Title: Lys-Thr

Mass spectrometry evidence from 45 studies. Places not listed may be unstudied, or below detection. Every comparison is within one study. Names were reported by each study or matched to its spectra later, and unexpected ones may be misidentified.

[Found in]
- feces (Homo sapiens) [7 studies]
- feces (Mus musculus) [6 studies]
- liver (Eleutheronema tetradactylum) [2 studies]
- intestinal contents (Larimichthys crocea) [2 studies]
- intestinal contents (Acrossocheilus fasciatus) [1 study]
- salivary gland (Aedes aegypti) [1 study]
- whole body (Anopheles coluzzii with Plasmodium falciparum) [1 study]
- fruiting body (Auricularia heimuer) [1 study]
- coelomic fluid (Azumapecten farreri) [1 study]
- midgut (Bombyx mori) [1 study]
- hindgut (Cyprinus carpio) [1 study]
- hindgut (Cyprinus carpio with Aeromonas hydrophila) [1 study]
- intestinal contents (Cyprinus carpio) [1 study]
- brain (Eleutheronema tetradactylum) [1 study]
- intestine (Eleutheronema tetradactylum) [1 study]
- cecal contents (Gallus gallus) [1 study]
- jejunal contents (Gallus gallus) [1 study]
- seminal plasma (Homo sapiens) [1 study]
- heart left ventricle (Mus musculus) [1 study]
- hepatocellular carcinoma (Mus musculus) [1 study]
- intestine (Mus musculus) [1 study]
- liver (Mus musculus) [1 study]
- cecal contents (Mus musculus) [1 study]
- intestinal contents (Mus musculus) [1 study]
- intestinal contents (Mus musculus with Escherichia coli) [1 study]
- colon contents (Mus musculus) [1 study]
- colonic contents (Ovis aries) [1 study]
- longissimus dorsi muscle (Ovis aries) [1 study]
- rhizome (Paris fargesii) [1 study]
- rhizome (Paris forrestii) [1 study]
- rhizome (Paris polyphylla) [1 study]
- rhizome (Paris polyphylla var. yunnanensis) [1 study]
- cultured cells (Salmonella enterica) [1 study]
- intestine (Seriola dumerili) [1 study]
- intestinal contents (Siniperca chuatsi) [1 study]

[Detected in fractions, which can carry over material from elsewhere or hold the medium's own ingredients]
- cultured cells, culture medium (Enterococcus faecium) [1 study]
- cultured cells, culture medium (Rhizopus microsporus) [1 study]
- cultured cells, extracellular vesicles (Shewanella oneidensis) [1 study]

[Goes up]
- Salmonella enterica serovar Typhimurium CICC21484 cells grown in LB to exponential phase | sarafloxacin-resistant vs susceptible strain evolved from the same parent | 1.9× (n=6)
- feces of mice | high-fat diet vs control diet | 5.2× (n=3)

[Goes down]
- feces of mice | cefoperazone in drinking water vs clean water | 170× (n=5)
- feces of mice | Hypsizygus marmoreus vs none, both on a high-fat diet | 2.8× (n=5)